Title: Biotin

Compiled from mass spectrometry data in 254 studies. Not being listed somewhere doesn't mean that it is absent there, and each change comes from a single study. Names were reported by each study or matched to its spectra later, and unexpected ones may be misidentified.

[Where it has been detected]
- feces (Mus musculus)  30 studies
- feces (Homo sapiens)  25 studies
- blood serum (Mus musculus)  16 studies
- cecal contents (Mus musculus)  10 studies
- liver (Mus musculus)  8 studies
- colon contents (Mus musculus)  6 studies
- blood plasma (Homo sapiens)  5 studies
- intestinal contents (Mus musculus)  4 studies
- feces (Rattus norvegicus)  4 studies
- cultured cells (Schizosaccharomyces pombe)  4 studies
- rumen fluid (Bos taurus)  3 studies
- feces (Bos taurus)  3 studies
- cecal contents (Gallus gallus)  3 studies
- blood serum (Homo sapiens)  3 studies
- rectal contents (Bos taurus)  2 studies
- blood serum (Bos taurus)  2 studies
- head (Drosophila melanogaster)  2 studies
- breast milk (Homo sapiens)  2 studies
- cultured cells (Klebsiella pneumoniae)  2 studies
- blood plasma (Mus musculus)  2 studies
- colon (Mus musculus)  2 studies
- cecal contents (Rattus norvegicus)  2 studies
- blood serum (Rattus norvegicus)  2 studies
- cultured cells (Staphylococcus aureus)  2 studies
- blood serum (Sus scrofa)  2 studies
- feces (Sus scrofa)  2 studies
- feces (Andrias davidianus)  1 study
- root (Arabidopsis thaliana)  1 study
- mycelium (Aspergillus fumigatus)  1 study
- leaf (Avena sativa)  1 study
- cultured cells (Bacillus siamensis)  1 study
- hemolymph (Bombus terrestris)  1 study
- blood plasma (Bos taurus)  1 study
- kefir (Bos taurus)  1 study
- whole organism (Caenorhabditis elegans)  1 study
- cultured cells (Candida albicans)  1 study
- blood plasma (Canis lupus familiaris)  1 study
- rectal contents (Capra hircus)  1 study
- rumen fluid (Capra hircus)  1 study
- seed (Capsicum annuum)  1 study
- placenta (Capsicum annuum)  1 study
- calyx (Capsicum annuum)  1 study
- fruit stalk (Capsicum annuum)  1 study
- feces (Cervus elaphus)  1 study
- cultured cells (Chaetoceros affinis)  1 study
- cultured cells (Chromochloris zofingiensis)  1 study
- root (Cucurbita pepo)  1 study
- carcass (Drosophila melanogaster)  1 study
- whole body (Drosophila melanogaster)  1 study
- cultured cells (Euglena gracilis)  1 study
- mycelium (Fusarium oxysporum)  1 study
- tuber (Gastrodia elata with Heyndrickxia coagulans)  1 study
- cultured cells (Gephyrocapsa oceanica)  1 study
- cultured cells (Hannaella zeae)  1 study
- liver (Homo sapiens)  1 study
- HepG2 cells (Homo sapiens)  1 study
- HK-2 cells (Homo sapiens)  1 study
- urine (Homo sapiens)  1 study
- HEK293 cells (Homo sapiens)  1 study
- diabetic foot ulcer (Homo sapiens with Staphylococcus aureus)  1 study
- monocytes (Homo sapiens)  1 study
- pluripotent stem cells (Homo sapiens)  1 study
- definitive endoderm (Homo sapiens)  1 study
- biliary organoids (Homo sapiens)  1 study
- A2780/DDP cells (Homo sapiens)  1 study
- Ramos cells (Homo sapiens)  1 study
- PC-3M cells (Homo sapiens)  1 study
- patient-derived xenograft tumor (Homo sapiens with Mus musculus)  1 study
- uterine fluid (Homo sapiens)  1 study
- SCC13 cells (Homo sapiens)  1 study
- glioblastoma xenograft (Homo sapiens with Mus musculus)  1 study
- H9 embryonic stem cells (Homo sapiens)  1 study
- ascending aorta (Homo sapiens)  1 study
- colorectum (Homo sapiens)  1 study
- red blood cells (Homo sapiens)  1 study
- Panc 10.05 cells (Homo sapiens)  1 study
- ISE6 cells (Ixodes scapularis)  1 study
- ISE6 cells (Ixodes scapularis with Anaplasma phagocytophilum)  1 study
- ISE6 cells (Ixodes scapularis with Borrelia burgdorferi)  1 study
- ISE6 cells (Ixodes scapularis with Rickettsia buchneri)  1 study
- bone marrow-derived dendritic cells (Mus musculus)  1 study
- feces (Mus musculus with Romboutsia ilealis)  1 study
- heart left ventricle (Mus musculus)  1 study
- RAW264.7 cells (Mus musculus)  1 study
- jejunum (Mus musculus)  1 study
- kidney (Mus musculus)  1 study
- heart (Mus musculus)  1 study
- feces (Mus musculus with Saccharomyces boulardii)  1 study
- intestine (Mus musculus)  1 study
- colonic contents (Mus musculus)  1 study
- gut contents (Mus musculus)  1 study
- fetal serum (Mus musculus)  1 study
- striatum (Mus musculus)  1 study
- bone marrow-derived macrophages (Mus musculus)  1 study
- cultured cells (Mycobacterium tuberculosis)  1 study
- cultured cells (Mycolicibacterium smegmatis)  1 study
- root (Nicotiana tabacum)  1 study
- blood serum (Oreochromis niloticus)  1 study
- blood plasma (Oryctolagus cuniculus)  1 study
- rumen fluid (Ovis aries)  1 study
- colonic contents (Ovis aries)  1 study
- feces (Ovis aries)  1 study
- feces (Panthera tigris altaica)  1 study
- rhizome (Paris fargesii)  1 study
- rhizome (Paris forrestii)  1 study
- rhizome (Paris polyphylla)  1 study
- rhizome (Paris polyphylla var. yunnanensis)  1 study
- cultured cells (Pasteurella multocida)  1 study
- mycelium (Penicillium italicum)  1 study
- cultured cells (Proteus mirabilis)  1 study
- cultured cells (Prymnesium polylepis)  1 study
- intestinal contents (Rattus norvegicus)  1 study
- urine (Rattus norvegicus)  1 study
- blood plasma (Rattus norvegicus)  1 study
- INS-1 cells (Rattus norvegicus)  1 study
- liver (Rattus norvegicus)  1 study
- feces (Rhinolophus ferrumequinum)  1 study
- cultured cells (Saccharomyces cerevisiae)  1 study
- cultured cells (Salmonella enterica)  1 study
- shoot (Solanum tuberosum)  1 study
- cultured cells (Streptococcus pneumoniae)  1 study
- cultured cells (Streptomyces ambofaciens)  1 study
- cultured cells (Streptomyces coelicolor)  1 study
- cervix (Sus scrofa)  1 study
- colon contents (Sus scrofa)  1 study
- larva (Thitarodes xiaojinensis with Ophiocordyceps sinensis)  1 study
- feces (Trachemys scripta elegans)  1 study
- fruiting body (Tremella fuciformis)  1 study
- leaf (Triticum aestivum)  1 study
- aerobic granular sludge (microbial community)  1 study
- enrichment culture (microbial community)  1 study
- anammox biofilm (microbial community)  1 study
- rhizosphere (microbial community with Nicotiana tabacum)  1 study
- kefir (microbial community with Bos taurus)  1 study

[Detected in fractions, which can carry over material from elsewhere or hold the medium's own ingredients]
- cultured cells, culture medium (Akkermansia muciniphila)  1 study
- cultured cells, culture medium (Aspergillus fumigatus)  1 study
- cultured cells, culture medium (Enterococcus faecium)  1 study
- culture medium (Escherichia coli)  1 study
- cultured cells, culture medium (Escherichia coli)  1 study
- seawater, dissolved metabolites (Gorgonia ventalina)  1 study
- adipocytes, culture medium (Homo sapiens)  1 study
- gastric cancer organoids, culture medium (Homo sapiens)  1 study
- cultured cells, culture medium (Lacticaseibacillus rhamnosus)  1 study
- cultured cells, culture medium (Limosilactobacillus fermentum)  1 study
- bone marrow-derived macrophages, culture medium (Mus musculus)  1 study
- root, root exudates (Musa acuminata)  1 study
- cultured cells, culture medium (Myxococcus xanthus)  1 study
- seawater, dissolved metabolites (Plexaura homomalla)  1 study
- seawater, dissolved metabolites (Porites astreoides)  1 study
- seawater, dissolved metabolites (Pseudodiploria strigosa)  1 study
- seawater, dissolved metabolites (Ramicrusta textilis)  1 study
- cultured cells, culture medium (Rhizopus microsporus)  1 study
- cultured cells, culture medium (Saccharomyces cerevisiae)  1 study
- cultured cells, culture medium (Streptomyces sp. HU2014)  1 study
- cultured cells, culture medium (Synechococcus elongatus)  1 study
- cultured cells, culture medium (microbial community)  1 study
- gut microbiome culture, culture medium (microbial community)  1 study
- seawater, dissolved fraction (microbial community)  1 study
- seawater, dissolved metabolites (microbial community)  1 study
- biological soil crust, soil water (microbial community)  1 study

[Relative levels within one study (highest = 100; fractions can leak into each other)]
- Capsicum annuum: calyx 100, fruit stalk 87, seed 18, placenta 14, down to pericarp 2

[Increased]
- non-chronic ITP vs healthy — blood plasma of children, taken at first diagnosis before treatment — 2.4-fold (n=6)
- forced-swimming fatigue vs normal control — serum of Sprague-Dawley rats — 2.8-fold (n=3)
- critical vs asymptomatic COVID-19 — serum of adult COVID-19 patients without major comorbidities — 2.3-fold (n=5)
- fatal vs asymptomatic COVID-19 — serum of adult COVID-19 patients without major comorbidities — 1.7-fold (n=16)
- calorie restriction (fasted overnight) vs ad libitum feeding (not fasted) — blood serum of 87-week-old female C57BL/6J mice — 4-fold (n=8)
- calorie restriction in two meals (fasted overnight) vs ad libitum feeding (not fasted) — blood serum of 87-week-old female C57BL/6J mice — 2.9-fold (n=8)
- intestinal Muc2 knockout vs wild type, both with cerulein-induced acute pancreatitis — cecal contents of mice — 1.7-fold (n=5)
- high-fat diet vs normal chow, both under normal light/dark cycle — cecal contents of male C57BL/6J mice — 6.8-fold (n=6)
- uric acid (6400 µmol/L, 48 h) vs MRS medium alone — conditioned MRS medium of Lacticaseibacillus rhamnosus M2b cultures — 2.1-fold (n=6)
- nitrogen stress vs nutrient replete — cultured cells of the raphidophyte Heterosigma akashiwo CCMP2393 — 3.1-fold (n=3)
- spxB mutant vs wild type — Streptococcus pneumoniae D39 cells grown in chemically defined medium — 4.6-fold (n=6)
- lctO mutant vs wild type — Streptococcus pneumoniae D39 cells grown in chemically defined medium — 3.7-fold (n=6)
- spxB lctO double mutant vs wild type — Streptococcus pneumoniae D39 cells grown in chemically defined medium — 7.6-fold (n=6)
- 15 min nitrogen starvation vs before starvation — wild-type Schizosaccharomyces pombe 972 h- cells grown in EMM2 medium — 2-fold (n=3)
- 30 min nitrogen starvation vs before starvation — wild-type Schizosaccharomyces pombe 972 h- cells grown in EMM2 medium — 2.2-fold (n=3)
- 60 min nitrogen starvation vs before starvation — wild-type Schizosaccharomyces pombe 972 h- cells grown in EMM2 medium — 2.3-fold (n=3)
- bacterial colonization vs germ-free, at 9 weeks — feces of gnotobiotic C57BL/6J mice — 11-fold (n=4)
- bacteria plus yeast colonization vs germ-free, at 9 weeks — feces of gnotobiotic C57BL/6J mice — 11-fold (n=4)
- bacteria plus yeasts vs yeasts alone, at 4 weeks — feces of gnotobiotic C57BL/6J mice — 16-fold (n=3)
- PRODH knockdown vs scrambled shRNA, naive state (RSeT) — human H9 embryonic stem cells — 1.9-fold (n=6)
- redeye mutant vs iso31 control — heads of mixed-sex adult Drosophila melanogaster on the iso31 background — 1.8-fold (n=5)
- phenanthrene-9,10-dione (2 h) vs DMSO vehicle — human Hep-G2 hepatoblastoma cells — 1.6-fold (n=4)
- browning-resistant Yanshanzaofeng vs browning-susceptible Yanlong, after 6 months at 2 °C — kernels of Chinese chestnut (Castanea mollissima) nuts stored at 2 °C — 1.6-fold (n=3)

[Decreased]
- spontaneously hypertensive rats vs Wistar-Kyoto rats — blood plasma of 40-week-old rats — 1.5-fold (n=6)
- 0.02% glucose (starvation) vs 2% glucose — Schizosaccharomyces pombe 972 h- cells grown in EMM2 minimal medium — 5.4-fold (n=3)
- 0.03% glucose vs 2% glucose — Schizosaccharomyces pombe 972 h- cells grown in EMM2 minimal medium — 3-fold (n=3)
- 0.04% glucose vs 2% glucose — Schizosaccharomyces pombe 972 h- cells grown in EMM2 minimal medium — 4.6-fold (n=3)
- 0.08% glucose vs 2% glucose — Schizosaccharomyces pombe 972 h- cells grown in EMM2 minimal medium — 7.6-fold (n=3)
- 0.1% glucose vs 2% glucose — Schizosaccharomyces pombe 972 h- cells grown in EMM2 minimal medium — 4.3-fold (n=3)
- definitive endoderm vs pluripotent stem cells, wild type — definitive endoderm cells differentiated from human pluripotent stem cells vs human pluripotent stem cells — 2.4-fold (n=8)
- infants vs their mothers, 3 months postpartum — stool of human infants vs stool of postpartum mothers — 19-fold (n=41)
- Dubosiella newyorkensis DSM103457 gavage vs PBS, both in L-NAME/high-salt hypertensive mice — colonic feces of mice — 4.2-fold (n=6)
- DSS-induced colitis vs healthy — feces of mice — 6.7-fold (n=9)
- DSS-induced colitis vs untreated control — feces of adult C57BL/6J mice — 4.4-fold (n=8)
- wild vs captive red deer — feces of Gansu red deer (Cervus elaphus kansuensis) — 4.6-fold (n=6)
- antibiotic treatment vs untreated — feces of female C57BL/6J mice — quantified only in control (n=8)
- myocardial ischemia-reperfusion (infarct border zone) vs sham — left ventricular myocardium of male C57BL/6J mice — 3.1-fold (n=8)
- L. salivarius KS1018 1.5 × 10^9 CFU/day (56 days) vs no probiotic — rumen fluid of male Hu lambs — 1.8-fold (n=7)
- cigarette smoke exposure vs none, 2 weeks — urine of Sprague-Dawley rats — 3.3-fold (n=10)

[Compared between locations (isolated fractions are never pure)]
- calyx vs pericarp — Capsicum annuum — 49-fold higher (n=3)
- placenta vs pericarp — Capsicum annuum — 7-fold higher (n=3)
- seed vs pericarp — Capsicum annuum — 10-fold higher (n=3)